Title: Triacylglycerol molecular species in liver of male C57BL/6 mice

Liver pieces came from male C57BL/6 mice fed for 26 weeks on either the Gubra Amylin NASH (GAN) diet or a matched control diet. The GAN diet is high in fat, fructose and cholesterol and models metabolic dysfunction-associated steatohepatitis (MASH), in which the liver accumulates triacylglycerols. Mice were fasted for 6 hours before tissue collection. Lipids were extracted and profiled by reversed-phase LC-MS with data-independent acquisition, and a triacylglycerol-specific annotation tool resolved each species to its three fatty acyl chains.

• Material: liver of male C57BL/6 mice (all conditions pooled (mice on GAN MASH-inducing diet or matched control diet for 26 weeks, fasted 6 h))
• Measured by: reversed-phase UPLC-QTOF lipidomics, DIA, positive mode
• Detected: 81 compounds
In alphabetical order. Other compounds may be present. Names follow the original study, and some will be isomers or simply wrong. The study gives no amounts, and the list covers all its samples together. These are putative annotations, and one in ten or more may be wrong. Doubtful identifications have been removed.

• TG 14:0_14:0_16:0
• TG 14:0_14:0_18:1
• TG 14:0_16:0_16:0
• TG 14:0_16:0_16:1
• TG 14:0_16:0_18:1
• TG 14:0_16:0_18:2
• TG 14:0_16:0_22:6
• TG 14:0_16:1_16:1
• TG 14:0_16:1_18:1
• TG 14:0_16:1_18:2
• TG 14:0_18:1_18:1
• TG 14:0_18:1_18:2
• TG 14:0_18:1_20:4
• TG 14:0_18:1_22:6
• TG 14:0_18:2_18:2
• TG 15:0_18:1_18:1
• TG 15:0_18:1_18:2
• TG 15:0_18:2_18:2
• TG 16:0_16:0_16:0
• TG 16:0_16:0_16:1
• TG 16:0_16:0_18:0
• TG 16:0_16:0_18:1
• TG 16:0_16:0_20:4
• TG 16:0_16:0_22:6
• TG 16:0_16:1_16:1
• TG 16:0_16:1_18:1
• TG 16:0_16:1_18:2
• TG 16:0_16:1_18:3
• TG 16:0_16:1_20:4
• TG 16:0_16:1_22:6
• TG 16:0_18:0_18:1
• TG 16:0_18:1_18:1
• TG 16:0_18:1_18:2
• TG 16:0_18:1_20:1
• TG 16:0_18:1_20:3
• TG 16:0_18:1_20:4
• TG 16:0_18:1_22:5
• TG 16:0_18:1_22:6
• TG 16:0_18:2_18:2
• TG 16:0_18:2_18:3
• TG 16:0_18:2_20:2
• TG 16:0_18:2_20:3
• TG 16:0_18:2_20:4
• TG 16:0_18:2_20:5
• TG 16:0_18:2_22:6
• TG 16:0_18:3_18:3
• TG 16:0_18:3_22:5
• TG 16:1_16:1_16:1
• TG 16:1_16:1_18:0
• TG 16:1_16:1_18:1
• TG 16:1_16:1_18:2
• TG 16:1_18:0_18:2
• TG 16:1_18:1_18:1
• TG 16:1_18:1_18:2
• TG 16:1_18:1_18:3
• TG 16:1_18:1_20:1
• TG 16:1_18:1_20:2
• TG 16:1_18:1_20:3
• TG 16:1_18:1_20:4
• TG 16:1_18:1_20:5
• TG 16:1_18:2_18:2
• TG 16:1_18:2_18:3
• TG 16:1_18:2_20:1
• TG 16:1_18:2_20:3
• TG 16:1_18:2_20:4
• TG 16:1_18:2_22:5
• TG 16:1_18:2_22:6
• TG 18:0_18:0_18:1
• TG 18:0_18:1_18:1
• TG 18:0_18:2_18:2
• TG 18:1_18:1_18:1
• TG 18:1_18:1_18:2
• TG 18:1_18:1_18:3
• TG 18:1_18:1_20:1
• TG 18:1_18:1_20:4
• TG 18:1_18:1_22:6
• TG 18:1_18:2_18:2
• TG 18:1_18:2_18:3
• TG 18:1_18:2_20:4
• TG 18:1_18:2_22:6
• TG 18:2_18:2_18:2

This is a triacylglycerol-only list that pools both diet groups, and acyl positions on the glycerol backbone are not assigned. The species span saturated, monounsaturated and polyunsaturated chains, including 18:3, 20:3, 20:4, 20:5, 22:5 and 22:6. Palmitoleate (16:1) appears in many combinations.